**Metabolites detected in cultured marine Synechococcus cells by GC-MS**

Cultures of the marine cyanobacterium Synechococcus were grown under optimal conditions and harvested in mid-exponential phase. The cells were pelleted, freeze-dried and extracted in methanol, then profiled by gas chromatography-mass spectrometry after trimethylsilyl derivatization. The work was part of a study of which phytoplankton-derived compounds attract chemotactic marine bacteria and archaea.

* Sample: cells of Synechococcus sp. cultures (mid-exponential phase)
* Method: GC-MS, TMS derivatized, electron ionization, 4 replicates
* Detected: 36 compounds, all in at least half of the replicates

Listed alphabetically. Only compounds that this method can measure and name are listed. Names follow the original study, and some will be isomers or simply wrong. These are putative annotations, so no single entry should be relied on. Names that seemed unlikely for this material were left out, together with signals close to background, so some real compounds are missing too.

Adenosine; Arabinose; Capric acid; Digalactosylglycerol; Erythronic acid; FA 16:1; Fructose; Fumaric acid; Galactitol; Galactosylglycerol; Gluconic acid; Gluconolactone; Glutamic acid; Glyceric acid; Glycolic acid; Heptadecanoic acid; Heptanoic acid; Lactic acid.
Linoleic acid; Malic acid; Mannose; MG 16:0; Myristic acid; Nicotinamide; Nicotinic acid; Nonanoic acid; Palmitic acid; Pentadecanoic acid; Phytol; Ribose; Shikimic acid; Spermidine; Stearic acid; Succinic acid; Sucrose; Tocopherol.

Galactosylglycerol and digalactosylglycerol are the glycerol-sugar backbones of the galactolipids that make up cyanobacterial thylakoid membranes. Phytol, the side chain of chlorophyll, and tocopherol were also detected. Sucrose is a known compatible solute in marine Synechococcus, and the free fatty acids may partly come from the breakdown of membrane lipids during extraction.